== Specialized leaf metabolites of wild Espeletia across Colombian páramo massifs and Venezuela ==

Young rosette leaves of wild Espeletia species and hybrids were gathered from four Colombian páramo regions (Boyacá, Cundinamarca, Santander/Norte de Santander, and the Central and Western Cordilleras) and from the Venezuelan páramos. Ethanol–water leaf extracts were profiled by liquid chromatography with high-resolution mass spectrometry in negative mode. The páramos act as isolated high-altitude islands, and the genus diversified as it spread among them, so regional differences in leaf chemistry may follow lineage history.

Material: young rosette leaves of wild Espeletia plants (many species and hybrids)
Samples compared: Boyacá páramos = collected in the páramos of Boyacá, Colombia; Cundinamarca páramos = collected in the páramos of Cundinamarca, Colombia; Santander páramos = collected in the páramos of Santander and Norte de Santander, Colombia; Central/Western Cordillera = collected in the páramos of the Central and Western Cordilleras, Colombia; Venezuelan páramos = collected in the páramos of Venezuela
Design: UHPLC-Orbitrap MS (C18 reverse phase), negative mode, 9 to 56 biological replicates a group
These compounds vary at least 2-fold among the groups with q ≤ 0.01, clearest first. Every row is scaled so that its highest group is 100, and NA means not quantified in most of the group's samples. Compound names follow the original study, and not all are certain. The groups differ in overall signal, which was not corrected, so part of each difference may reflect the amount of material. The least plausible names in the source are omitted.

compound	Boyacá páramos	Cundinamarca páramos	Santander páramos	Central/Western Cordillera	Venezuelan páramos
Quercetin 3-arabinoside	<1	<1	<1	<1	100
6''-Caffeoylhyperin	3	<1	<1	<1	100
ent-15-Senecioxy-kaur-16-en-19-oic acid	<1	<1	<1	100	<1
Hyperoside	1	<1	1	<1	100
Grandiflorolic acid	6	2	4	100	4
Isorhamnetin 3-O-glucoside	100	30	86	63	5
3-O-Methylquercetin	91	100	87	63	10
Tricaffeoylaltraric acid (tentative)	59	25	58	100	11
ent-15-Isovaleroxy-kaur-16-en-19-oic acid	3	13	8	100	<1
Protocatechuic acid	45	55	100	27	4
Hesperetin	100	2	39	75	42
ent-16alpha-Hydroxy-kauran-19-oic acid	5	5	13	100	29
Dicaffeoylaltraric acid	100	71	84	91	18
Quinic acid	28	10	14	31	100
Grandiflorenic acid	12	12	23	100	27
ent-12-Hydroxy-kaura-9(11),16-dien-18-oic acid	18	13	23	100	37
ent-12-Oxo-kaura-9(11),16-dien-18-oic acid	14	13	20	100	28

Kaurane diterpenoid acids, including grandiflorenic and grandiflorolic acid, the ent-12-oxo and ent-12-hydroxy kauradienoic acids and several ent-15 esters, peak in plants from the Central and Western Cordilleras. Quercetin glycosides such as hyperoside, 6''-caffeoylhyperin and quercetin 3-arabinoside are strongest in Venezuelan plants and barely detected in the Colombian groups, whereas isorhamnetin 3-O-glucoside and 3-O-methylquercetin are low in Venezuela. Each region is a mix of different species collected in different years and seasons, so these profiles reflect both lineage composition and place.